# Metabolites in grassland-stage karst surface soil from southern China (positive-mode LC-MS)

Surface soil (0–10 cm) was collected from grassland plots in a karst landscape in Guangxi, southern China. Grassland is the earliest stage of the secondary succession that follows rock desertification, which proceeds through brushwood and secondary forest to primary forest. Each sample pooled five cores from one plot and was sieved to remove visible roots and stones before methanol–water extraction and untargeted LC-MS/MS.

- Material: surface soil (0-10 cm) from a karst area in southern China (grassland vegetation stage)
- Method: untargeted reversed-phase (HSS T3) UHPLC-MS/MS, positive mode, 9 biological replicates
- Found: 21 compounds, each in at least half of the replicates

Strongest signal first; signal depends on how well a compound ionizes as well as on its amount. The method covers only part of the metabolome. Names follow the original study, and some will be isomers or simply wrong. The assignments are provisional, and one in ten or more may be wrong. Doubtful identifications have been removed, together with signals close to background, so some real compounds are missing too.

- 5-Aminopentanoic acid
- Betaine
- Adenosine
- Glycine
- Choline
- LPC 16:0
- LPC 18:1
- LPE 16:0
- Guanine
- Phenylalanine
- myo-Inositol
- Linoleic acid
- Stigmasterol
- LPC 18:2
- LPE 18:2
- PE 16:0_18:1
- Thymine
- PE 16:0_18:2
- Glutamic acid
- Spermidine
- Ergosterol

The list combines membrane lipids (lysophosphatidylcholines, lysophosphatidylethanolamines and phosphatidylethanolamines), the plant sterol stigmasterol, the fungal sterol ergosterol, and small polar compounds such as betaine, choline, amino acids and nucleobases. These reflect inputs from plants, fungi and bacteria living in the soil. Signal intensity in positive-mode electrospray depends strongly on how readily each compound ionizes, so ranks are not a direct measure of relative amounts.